Polar metabolites in mature milk of Holstein cows (Bos taurus), positive ion mode

Milk from Holstein dairy cows, sampled at least two weeks after calving, was extracted with cold organic solvent to recover small polar molecules. Extracts were separated by hydrophilic interaction chromatography and measured by high-resolution mass spectrometry in positive ion mode, which detects amino acids, acylcarnitines, choline compounds and phospholipids well.

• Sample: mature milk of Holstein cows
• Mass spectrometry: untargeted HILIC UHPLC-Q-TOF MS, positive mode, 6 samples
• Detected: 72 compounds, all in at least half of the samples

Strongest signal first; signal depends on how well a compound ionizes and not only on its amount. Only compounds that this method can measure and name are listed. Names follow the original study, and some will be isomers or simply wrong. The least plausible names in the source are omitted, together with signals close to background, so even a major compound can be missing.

1. Glycerophosphocholine
2. Carnitine
3. CAR 2:0
4. Creatine
5. Betaine
6. Creatinine
7. Lactose
8. Isobutyrylcarnitine
9. CAR 3:0
10. Pantothenic acid
11. PC 16:0_18:2
12. Glutamic acid
13. Nicotinamide
14. PC 14:0_16:0
15. CAR 4:0
16. SM 34:1;O2
17. LPC 16:0
18. PC 18:1_18:1
19. Adenosine
20. GMP
21. N6,N6,N6-Trimethyllysine
22. PE 16:0_18:2
23. Riboflavin
24. Arginine
25. Hippuric acid
26. UDP-galactose
27. CDP-choline
28. NMN
29. UMP
30. LPC 18:1
31. Thiamine
32. Glutamine
33. CAR 16:0
34. 1-Methyladenosine
35. PC 18:0_18:1
36. Glycerol 3-phosphate
37. LPC 14:0
38. Citrulline
39. 3-Hydroxybutyrylcarnitine
40. 3-Hydroxyisovalerylcarnitine
41. Glycerophosphoethanolamine
42. Glucose 1-phosphate
43. Histidine
44. DG 18:1_18:2
45. Phenylalanine
46. LPC 18:0
47. DG 16:0_18:1
48. Urocanic acid
49. Threonine
50. 5'-Methylthioadenosine
51. LPC 15:0
52. DG 18:0_18:2
53. PS 18:0_18:1
54. SM 18:1;O2/18:0
55. Cer 18:1;O2/16:0
56. Nicotinic acid
57. SM 18:1;O2/18:1
58. CAR 14:0
59. Thiamine monophosphate
60. Tyrosine
61. Tryptophan
62. Pyridoxal
63. Asparagine
64. myo-Inositol
65. LPC 17:0
66. SM 18:1;O2/22:0
67. CAR 12:0
68. Pro-Pro
69. ADMA
70. Pro-Hyp
71. Methionine
72. CAR 8:0

Glycerophosphocholine leads, followed by carnitine, acetylcarnitine, creatine and betaine. A series of short- and long-chain acylcarnitines is detected, as is hippuric acid, a compound derived from dietary plant phenolics in ruminants. Lactose ionizes weakly in this mode, so its rank understates its abundance.